**Protein abundance in the first cauline leaf of Arabidopsis thaliana (1 to 226 of 12433)**

Cauline leaves are the small leaves borne on the flowering stem of Arabidopsis, as distinct from the basal rosette. This sample is the first cauline leaf of 30-day-old Col-0 plants grown under continuous light at 22 °C, pooled from several plants. Proteins were measured by label-free mass spectrometry.

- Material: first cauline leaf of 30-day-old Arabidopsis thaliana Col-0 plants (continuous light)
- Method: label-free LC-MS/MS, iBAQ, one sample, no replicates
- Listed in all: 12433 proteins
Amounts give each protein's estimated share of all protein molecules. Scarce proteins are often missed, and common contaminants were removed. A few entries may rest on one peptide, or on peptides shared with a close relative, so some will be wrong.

1. rbcL (Ribulose bisphosphate carboxylase large chain); 2.9%
2. RBCS-2B (Ribulose bisphosphate carboxylase small subunit 2B, chloroplastic); 1.4%
3. psbB (Photosystem II CP47 reaction center protein); 1.1%
4. RCA (Ribulose bisphosphate carboxylase/oxygenase activase, chloroplastic); 1%
5. psbA (Photosystem II protein D1); 0.87%
6. LHCA3 (Photosystem I chlorophyll a/b-binding protein 3-1, chloroplastic); 0.86%
7. atpB (ATP synthase subunit beta, chloroplastic); 0.84%
8. LHCB5 (Chlorophyll a-b binding protein CP26, chloroplastic); 0.7%
9. GLP1 (Germin-like protein subfamily 3 member 1); 0.62%
10. psbC (Photosystem II CP43 reaction center protein); 0.62%
11. psbD (Photosystem II D2 protein); 0.61%
12. psaC (Photosystem I iron-sulfur center); 0.61%
13. BCA2 (Beta carbonic anhydrase 2, chloroplastic); 0.59%
14. TGG2 (Myrosinase 2); 0.57%
15. PGK1 (Phosphoglycerate kinase 1, chloroplastic); 0.53%
16. PSBO1 (Oxygen-evolving enhancer protein 1-1, chloroplastic); 0.53%
17. LHCB1.1; 0.51%
18. TIP1-2 (Aquaporin TIP1-2); 0.49%
19. PSBP1 (Oxygen-evolving enhancer protein 2-1, chloroplastic); 0.48%
20. atpA (ATP synthase subunit alpha, chloroplastic); 0.44%
21. petA (Cytochrome f); 0.43%
22. GDCST (Aminomethyltransferase, mitochondrial); 0.43%
23. RBCS-1A (Ribulose bisphosphate carboxylase small subunit 1A, chloroplastic); 0.42%
24. psaD1 (Photosystem I reaction center subunit II-1, chloroplastic); 0.41%
25. PSBQ1 (Oxygen-evolving enhancer protein 3-1, chloroplastic); 0.41%
26. psaB (Photosystem I P700 chlorophyll a apoprotein A2); 0.4%
27. TGG1 (Myrosinase 1); 0.39%
28. At1g32060 (Phosphoribulokinase, chloroplastic); 0.38%
29. LHCB6; 0.38%
30. psaA (Photosystem I P700 chlorophyll a apoprotein A1); 0.38%
31. TKL-1 (Transketolase-1, chloroplastic); 0.38%
32. LHCB4.2 (Chlorophyll a-b binding protein CP29.2, chloroplastic); 0.37%
33. SHM1 (Serine hydroxymethyltransferase 1, mitochondrial); 0.37%
34. GAPB (Glyceraldehyde-3-phosphate dehydrogenase GAPB, chloroplastic); 0.37%
35. TIP1-1 (Aquaporin TIP1-1); 0.36%
36. PSAF (Photosystem I reaction center subunit III, chloroplastic); 0.35%
37. GGAT1 (Glutamate--glyoxylate aminotransferase 1); 0.35%
38. ESM1 (GDSL esterase/lipase ESM1); 0.35%
39. GAPA1 (Glyceraldehyde-3-phosphate dehydrogenase GAPA1, chloroplastic); 0.35%
40. DRT112 (Plastocyanin major isoform, chloroplastic); 0.34%
41. GLO1 (Glycolate oxidase 1); 0.34%
42. psbH (Photosystem II reaction center protein H); 0.33%
43. CYP20-3 (Peptidyl-prolyl cis-trans isomerase CYP20-3, chloroplastic); 0.32%
44. TUFA (Elongation factor Tu, chloroplastic); 0.32%
45. PSAL (Photosystem I reaction center subunit XI, chloroplastic); 0.31%
46. LHCB3 (Chlorophyll a-b binding protein 3, chloroplastic); 0.31%
47. LOX2 (Lipoxygenase 2, chloroplastic); 0.31%
48. FBA2 (Fructose-bisphosphate aldolase 2, chloroplastic); 0.31%
49. A1; 0.31%
50. RBCS-1B (Ribulose bisphosphate carboxylase small subunit 1B, chloroplastic); 0.31%
51. psbF (Cytochrome b559 subunit beta); 0.3%
52. GAPC1 (Glyceraldehyde-3-phosphate dehydrogenase GAPC1, cytosolic); 0.29%
53. CSP41B (Chloroplast stem-loop binding protein of 41 kDa b, chloroplastic); 0.29%
54. At5g02160 ((thale cress) hypothetical protein); 0.28%
55. APX1 (L-ascorbate peroxidase 1, cytosolic); 0.28%
56. atpF (ATP synthase subunit b, chloroplastic); 0.28%
57. BAS1 (2-Cys peroxiredoxin BAS1, chloroplastic); 0.28%
58. petD (Cytochrome b6-f complex subunit 4); 0.27%
59. PSBS (Photosystem II 22 kDa protein, chloroplastic); 0.27%
60. GLN2 (Glutamine synthetase, chloroplastic/mitochondrial); 0.27%
61. GER3 (Germin-like protein subfamily 3 member 3); 0.27%
62. LFNR1 (Ferredoxin--NADP reductase, leaf isozyme 1, chloroplastic); 0.26%
63. At1g53240 (Malate dehydrogenase 1, mitochondrial); 0.26%
64. CYP19-1 (Peptidyl-prolyl cis-trans isomerase CYP19-1); 0.26%
65. GSTF9 (Glutathione S-transferase F9); 0.26%
66. GLDP1 (Glycine dehydrogenase (decarboxylating) 1, mitochondrial); 0.25%
67. psbE (Cytochrome b559 subunit alpha); 0.25%
68. CAT3 (Catalase-3); 0.24%
69. petC (Cytochrome b6-f complex iron-sulfur subunit, chloroplastic); 0.23%
70. CAT2 (Catalase-2); 0.23%
71. At4g23670 (Bet v I/Major latex protein domain-containing protein); 0.23%
72. At3g55800 (Sedoheptulose-1,7-bisphosphatase, chloroplastic); 0.23%
73. PGLP1A; 0.22%
74. At5g08690 (ATP synthase subunit beta-2, mitochondrial); 0.21%
75. PSBQ2 (Oxygen-evolving enhancer protein 3-2, chloroplastic); 0.21%
76. AGT1 (Serine--glyoxylate aminotransferase); 0.21%
77. TIM (Triosephosphate isomerase, chloroplastic); 0.2%
78. RPS8A (Small ribosomal subunit protein eS8z); 0.2%
79. CFBP1 (Fructose-1,6-bisphosphatase 1, chloroplastic); 0.2%
80. TUBB3; 0.19%
81. MS1 (5-methyltetrahydropteroyltriglutamate--homocysteine methyltransferase 1); 0.19%
82. GLU1 (Ferredoxin-dependent glutamate synthase 1, chloroplastic/mitochondrial); 0.19%
83. PSAN (Photosystem I reaction center subunit N, chloroplastic); 0.19%
84. CLPC1 (Chaperone protein ClpC1, chloroplastic); 0.19%
85. PMDH2 (Malate dehydrogenase 2, peroxisomal); 0.19%
86. NIT1 (Nitrilase 1); 0.18%
87. CAS (Calcium sensing receptor, chloroplastic); 0.18%
88. RPL9B (Large ribosomal subunit protein uL6z/uL6y); 0.18%
89. ACT7 (Actin-7); 0.18%
90. FSD1 (Superoxide dismutase [Fe] 1, chloroplastic); 0.18%
91. SAHH1 (Adenosylhomocysteinase 1); 0.18%
92. CTIMC (Triosephosphate isomerase, cytosolic); 0.17%
93. At3g62290 (AT3G62290 protein); 0.17%
94. HSP70-1 (Heat shock 70 kDa protein 1); 0.17%
95. LHCA1 (Chlorophyll a-b binding protein 6, chloroplastic); 0.17%
96. RPL14B (Large ribosomal subunit protein eL14y); 0.17%
97. CURT1A (Protein CURVATURE THYLAKOID 1A, chloroplastic); 0.16%
98. ATPC1 (ATP synthase gamma chain 1, chloroplastic); 0.16%
99. CPN20 (20 kDa chaperonin, chloroplastic); 0.16%
100. VHA-B1 (V-type proton ATPase subunit B1); 0.16%
101. At2g07698 (ATP synthase subunit alpha, mitochondrial); 0.16%
102. LHB1B2; 0.16%
103. TUBA4; 0.16%
104. HPR (Glycerate dehydrogenase HPR, peroxisomal); 0.16%
105. RPI3 (Probable ribose-5-phosphate isomerase 3, chloroplastic); 0.16%
106. LHCA4 (Chlorophyll a-b binding protein 4, chloroplastic); 0.15%
107. GDH3 (Glycine cleavage system H protein 3, mitochondrial); 0.15%
108. CP31A (31 kDa ribonucleoprotein, chloroplastic); 0.15%
109. PTAC16 (Protein PLASTID TRANSCRIPTIONALLY ACTIVE 16, chloroplastic); 0.15%
110. AAC1 (ADP,ATP carrier protein 1, mitochondrial); 0.15%
111. MDH1 (Malate dehydrogenase 1, cytoplasmic); 0.15%
112. PSBO2 (Oxygen-evolving enhancer protein 1-2, chloroplastic); 0.15%
113. CSP41A (Chloroplast stem-loop binding protein of 41 kDa a, chloroplastic); 0.15%
114. RPE (Ribulose-5-phosphate-3-epimerase, chloroplastic); 0.15%
115. BCA1 (Beta carbonic anhydrase 1, chloroplastic); 0.14%
116. PRXQ (Peroxiredoxin Q, chloroplastic); 0.14%
117. ENO2 (Bifunctional enolase 2/transcriptional activator); 0.14%
118. DHAR1 (Glutathione S-transferase DHAR1, mitochondrial); 0.14%
119. GSTU20 (Glutathione S-transferase U20); 0.14%
120. CICDH (Cytosolic isocitrate dehydrogenase [NADP]); 0.14%
121. HSP70-6 (Heat shock 70 kDa protein 6, chloroplastic); 0.14%
122. GSTF2 (Glutathione S-transferase F2); 0.14%
123. PCAP1 (Plasma membrane-associated cation-binding protein 1); 0.14%
124. At1g54780 (UPF0603 protein At1g54780, chloroplastic); 0.13%
125. PRXIIE (Peroxiredoxin-2E, chloroplastic); 0.13%
126. LOS1 (Elongation factor 2); 0.13%
127. PSAK (Photosystem I reaction center subunit psaK, chloroplastic); 0.13%
128. PRXIIB (Peroxiredoxin-2B); 0.13%
129. RUB1 (Ubiquitin-NEDD8-like protein RUB1); 0.13%
130. FTSH2 (ATP-dependent zinc metalloprotease FTSH 2, chloroplastic); 0.13%
131. ADK1 (Adenosine kinase 1); 0.13%
132. ACT2 (Actin-2); 0.13%
133. RPS20A (Small ribosomal subunit protein uS10z/uS10x); 0.13%
134. RPL30C (Large ribosomal subunit protein eL30x); 0.13%
135. VHA-A (V-type proton ATPase catalytic subunit A); 0.13%
136. LHCB2.2 (Chlorophyll a-b binding protein 2.2, chloroplastic); 0.13%
137. At1g03680 (Thioredoxin M1, chloroplastic); 0.13%
138. LPD1 (Dihydrolipoyl dehydrogenase 1, mitochondrial); 0.13%
139. FDH1 (Formate dehydrogenase, chloroplastic/mitochondrial); 0.12%
140. AED3 (Aspartyl protease AED3); 0.12%
141. CYP18-4 (Peptidyl-prolyl cis-trans isomerase CYP18-4); 0.12%
142. CPN60A1 (Chaperonin 60 subunit alpha 1, chloroplastic); 0.12%
143. RPS4B (Small ribosomal subunit protein eS4y); 0.12%
144. PSAE1 (Photosystem I reaction center subunit IV A, chloroplastic); 0.12%
145. atpE (ATP synthase epsilon chain, chloroplastic); 0.12%
146. CSD2 (Superoxide dismutase [Cu-Zn] 2, chloroplastic); 0.12%
147. TRXM2 (Thioredoxin M2, chloroplastic); 0.12%
148. At5g19510 (Elongation factor 1-beta 2); 0.12%
149. At3g15360 (Thioredoxin M4, chloroplastic); 0.12%
150. TCTP1 (Translationally-controlled tumor protein 1); 0.12%
151. FTSH1 (ATP-dependent zinc metalloprotease FTSH 1, chloroplastic); 0.11%
152. petB (Cytochrome b6); 0.11%
153. CYFBP (Fructose-1,6-bisphosphatase, cytosolic); 0.11%
154. ACR11 (ACT domain-containing protein ACR11); 0.11%
155. CYP18-3 (Peptidyl-prolyl cis-trans isomerase CYP18-3); 0.11%
156. PIP1-2 (Aquaporin PIP1-2); 0.11%
157. At1g78830 (EP1-like glycoprotein 2); 0.11%
158. GRXC2 (Glutaredoxin-C2); 0.11%
159. ATPD (ATP synthase subunit delta, chloroplastic); 0.11%
160. At3g63540 (Thylakoid lumenal 19 kDa protein, chloroplastic); 0.11%
161. LFNR2 (Ferredoxin--NADP reductase, leaf isozyme 2, chloroplastic); 0.11%
162. RPL28A (Large ribosomal subunit protein eL28z); 0.11%
163. LHCB4.1 (Chlorophyll a-b binding protein CP29.1, chloroplastic); 0.11%
164. PSAH1 (Photosystem I reaction center subunit VI-1, chloroplastic); 0.1%
165. VDAC1 (Mitochondrial outer membrane protein porin 1); 0.1%
166. FBA1 (Fructose-bisphosphate aldolase 1, chloroplastic); 0.1%
167. RPL8C (Large ribosomal subunit protein uL2x); 0.1%
168. VDAC3 (Mitochondrial outer membrane protein porin 3); 0.1%
169. RPS17B (Small ribosomal subunit protein eS17y); 0.1%
170. CPN60B1 (Chaperonin 60 subunit beta 1, chloroplastic); 0.1%
171. PIP2-1 (Aquaporin PIP2-1); 0.1%
172. PPA6 (Soluble inorganic pyrophosphatase 6, chloroplastic); 0.1%
173. At1g07660 (Histone H4); 0.1%
174. PRXIIF (Peroxiredoxin-2F, mitochondrial); 0.1%
175. HSP90-2 (Heat shock protein 90-2); 0.1%
176. At5g06290 (2-Cys peroxiredoxin BAS1-like, chloroplastic); 0.1%
177. DTC (Mitochondrial dicarboxylate/tricarboxylate transporter DTC); 0.1%
178. CHLM (Magnesium protoporphyrin IX methyltransferase, chloroplastic); 0.1%
179. RPSaA (Small ribosomal subunit protein uS2z); 0.1%
180. TRX3 (Thioredoxin H3); 0.099%
181. TPT (Triose phosphate/phosphate translocator TPT, chloroplastic); 0.098%
182. OASA1 (Cysteine synthase 1); 0.098%
183. RPS6B (Small ribosomal subunit protein eS6y); 0.098%
184. BIP2 (Heat shock 70 kDa protein BIP2); 0.098%
185. PRF2 (Profilin-2); 0.098%
186. CBBY (CBBY-like protein); 0.098%
187. FBA8 (Fructose-bisphosphate aldolase 8, cytosolic); 0.097%
188. MSD1 (Superoxide dismutase [Mn] 1, mitochondrial); 0.096%
189. GLO2 (Glycolate oxidase 2); 0.096%
190. At1g29670 (GDSL esterase/lipase At1g29670); 0.095%
191. PGK3 (Phosphoglycerate kinase 3, cytosolic); 0.095%
192. NIR1 (Ferredoxin--nitrite reductase, chloroplastic); 0.094%
193. VHA-E1 (V-type proton ATPase subunit E1); 0.093%
194. NDK1 (Nucleoside diphosphate kinase 1); 0.093%
195. At1g30230 (Elongation factor 1-delta 1); 0.093%
196. rpl14 (Large ribosomal subunit protein uL14c); 0.093%
197. H2B (Histone H2B.6); 0.092%
198. PAP6 (Plastid-lipid-associated protein 6, chloroplastic); 0.092%
199. CORI3 (Cystine lyase CORI3); 0.092%
200. At2g21530 (At2g21530); 0.091%
201. VDAC2 (Mitochondrial outer membrane protein porin 2); 0.091%
202. RD21A (Cysteine proteinase RD21A); 0.091%
203. At4g32260 (ATPase b'-subunit); 0.09%
204. At2g47710 (Adenine nucleotide alpha hydrolases-like superfamily protein); 0.089%
205. OASB (Cysteine synthase, chloroplastic/chromoplastic); 0.089%
206. RPL23A (Large ribosomal subunit protein uL14x/uL14z/uL14y); 0.089%
207. MET1 (Protein MET1, chloroplastic); 0.089%
208. rpl2-A (Large ribosomal subunit protein uL2cz/uL2cy); 0.088%
209. RPL18C (Large ribosomal subunit protein eL18x); 0.088%
210. At3g26450 (Major latex protein, putative); 0.087%
211. RPL27AB (Large ribosomal subunit protein uL15y); 0.087%
212. VHA-c3; 0.087%
213. RPL11B (Large ribosomal subunit protein uL5y/uL5x/uL5w); 0.087%
214. RPS1 (Small ribosomal subunit protein bS1c); 0.086%
215. At1g75040 (Pathogenesis-related protein 5); 0.086%
216. ARP1 (Large ribosomal subunit protein uL3z); 0.086%
217. RPL5A (Large ribosomal subunit protein uL18z); 0.086%
218. RPL6 (Large ribosomal subunit protein uL6c); 0.086%
219. AHA1 (ATPase 1, plasma membrane-type); 0.086%
220. FLA8 (Fasciclin-like arabinogalactan protein 8); 0.085%
221. FBA5 (Fructose-bisphosphate aldolase 5, cytosolic); 0.085%
222. THI1 (Thiamine thiazole synthase, chloroplastic); 0.084%
223. RPS14C (Small ribosomal subunit protein uS11x); 0.083%
224. At3g20820 (Leucine-rich repeat-containing N-terminal plant-type domain-containing protein); 0.083%
225. rps4 (Small ribosomal subunit protein uS4c); 0.083%
226. FKBP16-3 (Peptidyl-prolyl cis-trans isomerase FKBP16-3, chloroplastic); 0.083%

The top of the list consists largely of Rubisco, its activase, and photosystem I and II subunits, typical of a mature photosynthetic leaf. Photorespiratory enzymes are also prominent: glycolate oxidase GLO1, GGAT1, SHM1 and the glycine cleavage T-protein GDCST.